**Phosphoserine**

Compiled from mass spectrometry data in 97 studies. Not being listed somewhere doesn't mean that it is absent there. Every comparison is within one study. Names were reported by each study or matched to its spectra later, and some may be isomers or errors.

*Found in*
* feces (Mus musculus)	3 studies
* hippocampus (Mus musculus)	3 studies
* cultured cells (Staphylococcus aureus)	3 studies
* cultured cells (Escherichia coli)	2 studies
* AGS cells (Homo sapiens)	2 studies
* liver (Mus musculus)	2 studies
* blood serum (Mus musculus)	2 studies
* liver (Oncorhynchus mykiss)	2 studies
* cultured cells (Salmonella enterica)	2 studies
* salivary gland (Aedes aegypti)	1 study
* whole body (Anopheles coluzzii with Plasmodium falciparum)	1 study
* cell suspension culture (Arabidopsis thaliana)	1 study
* leaf (Avena sativa)	1 study
* whole organism (Bombyx mori)	1 study
* jejunum (Bos grunniens)	1 study
* jejunum (Bos grunniens with Escherichia coli)	1 study
* jejunum (Bos grunniens with Escherichia coli with Pediococcus pentosaceus)	1 study
* kefir (Bos taurus)	1 study
* mammary gland (Bos taurus)	1 study
* mesophyll cells (Brassica napus)	1 study
* ovary (Capra hircus)	1 study
* uterus (Capra hircus)	1 study
* antler tip mesenchyme (Cervus nippon)	1 study
* cultured cells (Chromochloris zofingiensis)	1 study
* cultured cells (Enterococcus faecalis)	1 study
* cultured cells (Euglena gracilis)	1 study
* cecal contents (Gallus gallus)	1 study
* seminal plasma (Gallus gallus)	1 study
* cecum (Gallus gallus)	1 study
* feces (Gallus gallus)	1 study
* cultured cells (Gephyrocapsa oceanica)	1 study
* cultured cells (Hannaella zeae)	1 study
* liver (Homo sapiens)	1 study
* saliva (Homo sapiens)	1 study
* HONE-1 cells (Homo sapiens)	1 study
* HCT116 cells (Homo sapiens)	1 study
* H1792 cells (Homo sapiens)	1 study
* blood plasma (Homo sapiens)	1 study
* colostrum (Homo sapiens)	1 study
* HK-2 cells (Homo sapiens)	1 study
* U2OS cells (Homo sapiens)	1 study
* SK-OV-3 cells (Homo sapiens)	1 study
* pluripotent stem cells (Homo sapiens)	1 study
* definitive endoderm (Homo sapiens)	1 study
* SH-SY5Y cells (Homo sapiens)	1 study
* AGS cells (Homo sapiens with Helicobacter pylori)	1 study
* AGS cells (Homo sapiens with Helicobacter pylori with Latilactobacillus sakei)	1 study
* A2780/DDP cells (Homo sapiens)	1 study
* iPSC-derived neurons (Homo sapiens)	1 study
* feces (Homo sapiens)	1 study
* breast milk (Homo sapiens)	1 study
* HEK293T cells (Homo sapiens)	1 study
* MIA PaCa-2 cells (Homo sapiens)	1 study
* SCC13 cells (Homo sapiens)	1 study
* small cell lung cancer cells (Homo sapiens)	1 study
* ascending aorta (Homo sapiens)	1 study
* OVCAR-8 cells (Homo sapiens)	1 study
* blood serum (Homo sapiens)	1 study
* THP-1 cells (Homo sapiens)	1 study
* HepG2 cells (Homo sapiens)	1 study
* ISE6 cells (Ixodes scapularis)	1 study
* ISE6 cells (Ixodes scapularis with Anaplasma phagocytophilum)	1 study
* ISE6 cells (Ixodes scapularis with Borrelia burgdorferi)	1 study
* ISE6 cells (Ixodes scapularis with Rickettsia buchneri)	1 study
* colon (Macaca fascicularis)	1 study
* hepatopancreas (Macrobrachium rosenbergii)	1 study
* cecal contents (Mus musculus)	1 study
* testis (Mus musculus)	1 study
* heart (Mus musculus)	1 study
* bone marrow-derived dendritic cells (Mus musculus)	1 study
* heart left ventricle (Mus musculus)	1 study
* hepatocellular carcinoma (Mus musculus)	1 study
* intestinal contents (Mus musculus)	1 study
* gut contents (Mus musculus)	1 study
* bone marrow-derived macrophages (Mus musculus)	1 study
* cultured cells (Mycobacterium tuberculosis)	1 study
* cultured cells (Pseudomonas aeruginosa)	1 study
* kidney (Rattus norvegicus)	1 study
* liver (Rattus norvegicus)	1 study
* feces (Rattus norvegicus)	1 study
* NRK-49F cells (Rattus norvegicus)	1 study
* cultured cells (Saccharomyces cerevisiae)	1 study
* midgut (Sesamia inferens)	1 study
* cultured cells (Streptococcus pneumoniae)	1 study
* placenta (Sus scrofa)	1 study
* milk (Sus scrofa)	1 study
* liver (Sus scrofa)	1 study
* cultured cells (Yarrowia lipolytica)	1 study
* kefir (microbial community with Bos taurus)	1 study
* supragingival dental plaque (microbial community with Homo sapiens)	1 study

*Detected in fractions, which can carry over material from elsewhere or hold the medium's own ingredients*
* cultured cells, culture medium (Klebsiella aerogenes)	1 study
* cultured cells, culture medium (Lacticaseibacillus rhamnosus)	1 study
* cultured cells, culture medium (Limosilactobacillus fermentum)	1 study
* cultured cells, culture medium (Morganella morganii)	1 study
* cultured cells, culture medium (Proteus mirabilis)	1 study
* cultured cells, culture medium (Providencia stuartii)	1 study

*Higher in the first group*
* cisplatin (10 µM, 24 h) vs control — cisplatin-resistant human A2780/DDP ovarian cancer cells — 2.1-fold (n=3)
* broth after Fusobacterium mortiferum growth vs uninoculated broth — brain heart infusion broth culture medium of Fusobacterium mortiferum ATCC 25557 — 16-fold (n=4)
* 6400 µmol/L uric acid (48 h) vs plain MRS medium — conditioned MRS culture medium of Limosilactobacillus fermentum strain M5e grown anaerobically — 11-fold (n=3)
* spxB mutant vs wild type — Streptococcus pneumoniae D39 cells grown in chemically defined medium — 1.7-fold (n=6)
* spxB lctO double mutant vs wild type — Streptococcus pneumoniae D39 cells grown in chemically defined medium — 2-fold (n=6)
* 42 °C vs 37 °C, both on glucose — Escherichia coli K-12 cells grown in shake flasks — 2.6-fold (n=3)

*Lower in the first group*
* nitrogen stress vs nutrient replete — cultured cells of the coccolithophore Gephyrocapsa oceanica RCC1303 — 2.9-fold (n=3)
* stationary phase (1 d) vs exponential phase, on glucose — Escherichia coli K-12 cells grown in shake flasks — 18-fold (n=3)
* stationary phase (3 d) vs exponential phase, on glucose — Escherichia coli K-12 cells grown in shake flasks — 22-fold (n=3)
* citZ deletion vs none, both in citB transposon mutant — Staphylococcus aureus Newman cells grown 12 h in TSB — 6.2-fold (n=6)
* ccpE deletion vs none, both in citB transposon mutant — Staphylococcus aureus Newman cells grown 12 h in TSB — 4.1-fold (n=6)

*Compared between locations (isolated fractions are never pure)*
* striatum vs cortex, saline controls — Rattus norvegicus — 1.7-fold higher (n=5)